**TG 18:3_18:3_18:3**

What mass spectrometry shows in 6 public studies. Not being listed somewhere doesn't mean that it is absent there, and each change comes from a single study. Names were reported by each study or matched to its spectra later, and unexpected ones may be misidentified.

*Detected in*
• root (Arabidopsis thaliana)	2 studies
• shoot (Arabidopsis thaliana)	2 studies
• seed (Arabidopsis thaliana)	1 study
• cultured cells (Emiliania huxleyi)	1 study
• cultured cells (Emiliania huxleyi with Emiliania huxleyi virus)	1 study
• berry (Vitis vinifera)	1 study
• leaf (Zea mays)	1 study